Metabolites in blood plasma of healthy adult sibling stem cell donors [1-371 of 742]

EDTA plasma was taken from healthy adults who were HLA-identical sibling donors for allogeneic hematopoietic stem cell transplantation, at a medical visit before stem cell collection. The samples come from a multicentre French biobank and were profiled by untargeted liquid chromatography–tandem mass spectrometry, which covers amino acids, lipids, bile acids, diet- and microbe-derived compounds and drug metabolites.

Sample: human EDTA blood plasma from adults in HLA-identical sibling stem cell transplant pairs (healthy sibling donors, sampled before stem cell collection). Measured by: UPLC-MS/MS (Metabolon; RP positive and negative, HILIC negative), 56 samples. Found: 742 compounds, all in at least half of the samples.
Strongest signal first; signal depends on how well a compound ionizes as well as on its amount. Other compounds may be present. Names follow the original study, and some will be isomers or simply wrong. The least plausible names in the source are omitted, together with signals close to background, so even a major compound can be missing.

Molecule	Detected in
Glutamine	56/56
Proline	56/56
Oleic acid or Vaccenic acid	56/56
Palmitic acid	56/56
Carnitine	56/56
Valine	56/56
PC 16:0_18:2	56/56
SM 18:1;O2/24:1 or SM 18:2;O2/24:0	56/56
PC 16:0_18:1	56/56
Phenylalanine	56/56
Glucose	56/56
PC 18:0_18:2	56/56
Creatine	56/56
Lysine	56/56
LPC 16:0	56/56
Creatinine	56/56
Betaine	56/56
PC 16:0_20:4	56/56
Leucine	56/56
Stearic acid	56/56
Alanine	56/56
Isoleucine	56/56
Cholesterol	56/56
Arginine	56/56
PC 18:0_20:4	56/56
Linoleic acid	56/56
SM 34:1;O2	56/56
Tryptophan	56/56
Lactic acid	56/56
CAR 2:0	56/56
Threonine	56/56
LPC 18:0	56/56
Glutamic acid	56/56
LPC 18:2	56/56
PC 16:0_22:6	56/56
SM 18:1;O2/22:0	56/56
PC 18:0_18:1	56/56
SM 18:1;O2/24:0	56/56
SM 42:3;O2	56/56
Stachydrine	56/56
Methionine	56/56
SM 18:1;O2/23:0	56/56
Tyrosine	56/56
Ornithine	56/56
alpha-Tocopherol	56/56
SM 18:1;O2/22:1 or SM 18:2;O2/22:0 or SM 16:1;O2/24:1	56/56
LPC 18:1	56/56
Urea	56/56
SM 41:2;O2	56/56
Citrulline	56/56
Choline	56/56
Citric acid	56/56
Asparagine	56/56
Glycerophosphocholine	56/56
SM 38:1;O2	56/56
SM 18:2;O2/16:0 or SM 18:1;O2/16:1	56/56
Palmitoleic acid	56/56
Serine	56/56
PC 18:2_18:2	56/56
Threonic acid	56/56
Theobromine	56/56
LPC 20:4	56/56
Myristic acid	56/56
SM 18:1;O2/14:0 or SM 16:1;O2/16:0	56/56
SM 39:1;O2	56/56
Phosphate	56/56
Pyroglutamine	56/56
PC 18:0_22:6	56/56
Glycine	56/56
p-Cresol sulfate	56/56
Taurine	56/56
Uric acid	56/56
SM 18:1;O2/18:0	56/56
PC 18:2_20:4	56/56
SM 33:1;O2	56/56
Cysteinylglycine disulfide	56/56
trans-4-Hydroxyproline	56/56
Bilirubin	56/56
5-Aminovaleric acid betaine	56/56
Erythronic acid	56/56
PC 16:1_18:2	49/56
SM 18:0;O2/16:0	56/56
2-Aminobutyric acid	56/56
Deoxycarnitine	56/56
PC 16:0_16:1	56/56
Pipecolic acid	56/56
Trigonelline	56/56
1,5-Anhydroglucitol	56/56
PE P-18:0/20:4	56/56
gamma-Glu-Gln	56/56
ADMA or SDMA	56/56
DG 18:1_18:2	56/56
PC P-16:0/18:2	56/56
N-Methylproline	56/56
DG 18:1_18:1	56/56
PC 16:0_16:0	56/56
LPC 16:1	56/56
2-Hydroxybutyric acid or 2-Hydroxyisobutyric acid	56/56
SM 18:1;O2/18:1 or SM 18:2;O2/18:0	56/56
Ketoleucine	56/56
FA 18:3	56/56
SM 35:1;O2	56/56
CAR 3:0	56/56
PE 18:0_20:4	56/56
2-Hydroxy-3-methylbutyric acid	56/56
Caffeine	55/56
SM 37:1;O2	56/56
Arachidonic acid	56/56
Homoarginine	56/56
N6,N6,N6-Trimethyllysine	56/56
Glyceric acid	56/56
Kynurenine	56/56
Histidine	56/56
Hypaphorine	56/56
PC P-16:0/20:4	56/56
Pyruvic acid	56/56
Lauric acid	56/56
3-Methyl-2-oxovaleric acid	56/56
PC P-16:0/18:1	56/56
PC 16:0_18:3	43/56
Pentadecanoic acid	56/56
PE 18:0_18:2	56/56
Sulfate	56/56
Trimethylamine N-oxide	56/56
SM 36:0;O2	56/56
Hippuric acid	56/56
SM 18:2;O2/23:1	56/56
Quinic acid	56/56
DG 16:0_18:2	56/56
SM 38:2;O2	56/56
Heptadecanoic acid	56/56
PC 16:0_18:0	56/56
Dimethylglycine	56/56
HexCer 18:1;O2/16:0	56/56
PC 18:1_22:6	56/56
Docosahexaenoic acid	56/56
HexCer 18:1;O2/24:1	55/56
gamma-Tocopherol or beta-Tocopherol	56/56
CAR 18:1	56/56
PI 18:0_20:4	56/56
FA 14:1	56/56
PC 14:0_20:4	56/56
Dehydroepiandrosterone sulfate	56/56
DG 16:0_18:1	56/56
PE P-18:0/18:2	56/56
Pyroglutamic acid	56/56
Pro-Hyp	56/56
PE P-16:0/20:4	56/56
SM 39:2;O2	56/56
PC P-16:0/16:0	56/56
Aconitic acid	56/56
CAR 4:0	56/56
FA 20:1	56/56
Phenol sulfate	56/56
15-Methylpalmitic acid	56/56
SM 18:2;O2/24:2	56/56
Indoxyl sulfate	56/56
LPC P-16:0	56/56
Retinol	56/56
FA 17:1	56/56
Cer 18:1;O2/16:0	56/56
Carotene diol	56/56
CAR 16:0	56/56
beta-Alanine	56/56
Androstenediol (3beta,17beta) disulfate	56/56
Mannose	56/56
Cer 42:3;O2	56/56
Fructose	56/56
PC 14:0_16:0	56/56
CMPF	56/56
3-Hydroxybutyric acid	56/56
Capric acid	56/56
SM 40:3;O2	56/56
FA 20:3	56/56
SM 18:0;O2/22:0	56/56
Malic acid	56/56
Gluconic acid	56/56
DG 18:1_20:4	56/56
2-Hydroxypalmitic acid	56/56
SM 32:2;O2	56/56
2-Piperidone	55/56
Imidazolelactic acid	56/56
FA 20:2	56/56
Arabonic acid or Xylonic acid	56/56
Aspartic acid	56/56
LPE 18:2	56/56
Thioproline	56/56
PE 16:0_20:4	56/56
Uridine	56/56
FA 22:5	56/56
SM 43:1;O2	56/56
3-Aminoisobutyric acid	56/56
CAR 18:2	56/56
Ribulonic acid or Xylulonic acid	56/56
Catechol sulfate	56/56
SM 38:0;O2	56/56
Sarcosine	56/56
CAR 8:0	56/56
Cer 38:1;O2	56/56
LPE 20:4	56/56
LacCer 18:1;O2/16:0	56/56
LPE 18:0	56/56
Methionine sulfoxide	56/56
PC 18:2_18:3	56/56
Cer 18:2;O2/22:0	56/56
13-Methylmyristic acid	56/56
CAR 5:0	56/56
N1-Methyl-4-pyridone-3-carboxamide	55/56
MG 16:0	50/56
LPC 18:3	56/56
PE 18:0_18:1	56/56
Phenylacetylglutamine	56/56
CAR 10:0	56/56
3-Methyl-2-oxobutanoic acid	56/56
PE 16:0_18:1	56/56
Phosphocholine	56/56
3-Carboxy-4-methyl-5-pentyl-2-furanpropionic acid	56/56
3-Hydroxystachydrine	54/56
FA 22:4	49/56
S-Methylcysteine sulfoxide	56/56
N-Acetylserine	56/56
SM 18:2;O2/18:1	56/56
Cer 18:1;O2/18:0	56/56
Oxalic acid	56/56
Cysteine-glutathione disulfide	56/56
Hydroxy-CMPF	56/56
CAR 18:0	56/56
Cotinine	46/56
LPE 18:1	56/56
Arachidic acid	56/56
DG 18:2_20:4	56/56
Glycerophosphoethanolamine	56/56
gamma-Glu-Thr	56/56
FA 19:1	56/56
Piperine	56/56
Androsterone sulfate	56/56
2-Oxoglutaric acid	56/56
CAR 10:1	56/56
N-Acetylisoputreanine	56/56
CAR 14:1	56/56
Cystine	56/56
1-Methyladenosine	56/56
Homostachydrine	56/56
SM 18:0;O2/14:0	56/56
Phosphoethanolamine	56/56
myo-Inositol	56/56
3-Hydroxyisobutyric acid	55/56
gamma-Glu-Gly	56/56
N-Acetylarginine	56/56
7-Methylguanine	56/56
LPE 16:0	56/56
PE 16:0_18:2	56/56
Cysteine	56/56
N-Acetylalanine	56/56
Xanthine	56/56
Ethylmalonic acid	56/56
Biliverdin	56/56
PE 18:1_20:4	56/56
CAR 12:0	56/56
Ribonic acid	56/56
beta-Cryptoxanthin	56/56
gamma-Glu-Val	56/56
DG 18:2_18:2	56/56
PE 16:0_22:6	56/56
FA 11:1	56/56
Indolelactic acid	56/56
HexCer 18:2;O2/22:0	56/56
Pseudouridine	56/56
4-Hydroxyphenyllactic acid	56/56
Citraconic acid or Glutaconic acid	56/56
SM 31:1;O2	56/56
Urocanic acid	56/56
Allantoin	56/56
Glycochenodeoxycholic acid	56/56
PI 18:0_18:2	56/56
Gulonic acid	51/56
Glycerol	56/56
N1-Methyl-2-pyridone-5-carboxamide	56/56
PE P-18:0/18:1	56/56
LacCer 18:1;O2/24:1	56/56
4-Methylcatechol sulfate	56/56
CAR 12:1	56/56
Acetylglycine	56/56
CAR 6:0	56/56
Ergothioneine	56/56
Mannitol or Sorbitol	56/56
PE 18:1_18:2	56/56
EPA	56/56
CAR 5:0;DC	56/56
2-Keto-3-deoxygluconic acid	56/56
PE P-16:0/18:1	56/56
1-Ribosylimidazoleacetic acid	56/56
N-Methylpipecolic acid	56/56
2-Oxoarginine	56/56
Caprylic acid	56/56
DG 16:1_18:2	56/56
Hypoxanthine	56/56
2-Oxoglutaramic acid	56/56
S1P	56/56
2-Hydroxystearic acid	56/56
1-Methyl-4-imidazoleacetic acid	56/56
Glycocholenic acid sulfate	56/56
CAR 14:0	56/56
Succinic acid	56/56
gamma-Glu-Met	56/56
Epiandrosterone sulfate	56/56
Cys-Gly	56/56
gamma-Glu-Cit	56/56
CAR 26:0	56/56
gamma-Glu-Lys	56/56
7-Methylxanthine	56/56
Theophylline	54/56
PE P-16:0/18:2	56/56
CAR 16:1	56/56
PE 18:0_22:6	56/56
HexCer 18:1;O2/18:0	56/56
Phytanic acid	56/56
FA 12:1	55/56
DG 16:0_20:4	56/56
3-Hydroxypyridine sulfate	56/56
SM 33:2;O2	56/56
Chenodeoxycholic acid	53/56
Octadecenedioic acid	56/56
4-Vinylphenol sulfate	56/56
Heme	56/56
N-Acetylputrescine	56/56
4-Acetamidobutanoic acid	56/56
5-Acetylamino-6-amino-3-methyluracil	54/56
N-Acetylneuraminic acid	56/56
PS 18:0_18:1	56/56
3-Methylhistidine	56/56
N-Acetylthreonine	56/56
PC 16:1_18:3	55/56
Pregnenediol sulfate	56/56
DG 14:0_18:1 or DG 16:0_16:1	56/56
Deoxycholic acid	55/56
Arabitol or Xylitol	56/56
Nicotinamide	56/56
Cer 18:0;O2/16:0	56/56
HexCer 18:1;O2/24:1;OH	56/56
S-Sulfocysteine	56/56
PI 16:0_20:4	56/56
CAR 24:0	56/56
3-Hydroxy-3-methylglutaric acid	52/56
5alpha-Androstane-3beta,17beta-diol disulfate	56/56
FA 16:2	56/56
PC P-16:0/16:1	56/56
Nonadecanoic acid	56/56
N6-Carboxymethyllysine	56/56
HexCer 18:2;O2/23:0	56/56
Pantothenic acid	56/56
Palmitoylcholine	56/56
1-Methylnicotinamide	56/56
Methylmalonic acid	45/56
N2,N2-Dimethylguanosine	56/56
2'-O-Methylcytidine	56/56
DG 32:1	56/56
LPE P-18:0	56/56
5'-Methylthioadenosine	56/56
DG 18:0_20:4	56/56
FA 22:1	56/56
Indole-3-acetic acid	56/56
Sulfolithocholylglycine	56/56
LPI 20:4	56/56
Pyridoxal	56/56
gamma-Glu-Leu	56/56
Mead acid	43/56
CAR 26:1	56/56
DG 18:1_18:3	52/56
Paraxanthine	54/56
gamma-Glu-Ile	56/56

Amino acids such as glutamine, proline and valine, free fatty acids, carnitine, and the main phosphatidylcholine and sphingomyelin species lead the list, as expected for plasma. Diet-derived compounds such as stachydrine, theobromine and caffeine and gut-bacterial products such as p-cresol sulfate and hippuric acid also appear. Signal intensity depends on how well each compound ionizes, so ranks are not a direct comparison of concentrations between different compounds.